Title: Metabolite changes in Plasmodium falciparum trophozoites after one hour of dihydroartemisinin

Trophozoite-stage Plasmodium falciparum 3D7 were magnetically purified, still within human red blood cells, and treated for 60 min with dihydroartemisinin at ten times its 50% inhibitory concentration, or with DMSO vehicle. Dihydroartemisinin is activated by haem iron released during haemoglobin digestion and alkylates a wide range of parasite proteins. Extracts were analysed by HILIC LC-MS in negative ion mode.

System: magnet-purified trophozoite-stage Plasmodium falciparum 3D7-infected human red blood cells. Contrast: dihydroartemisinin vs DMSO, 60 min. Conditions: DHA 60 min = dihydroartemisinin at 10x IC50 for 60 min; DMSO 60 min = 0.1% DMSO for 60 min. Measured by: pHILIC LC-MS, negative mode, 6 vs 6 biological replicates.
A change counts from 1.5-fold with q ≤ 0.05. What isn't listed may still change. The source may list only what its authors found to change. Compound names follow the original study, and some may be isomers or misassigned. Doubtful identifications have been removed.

Of 3 compounds tested, none was higher and 2 lower in “DHA 60 min” than in “DMSO 60 min”.

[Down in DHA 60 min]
Leu-Leu: 1.9×, 6/6 agree; Leu-Phe: 1.8×, 6/6 agree.

The hydrophobic dipeptides Leu-Leu and Leu-Phe both fall by nearly twofold. Both are plausible products of the breakdown of host haemoglobin. The six replicates per group are triplicate cultures from two independent experiments, not six independent ones.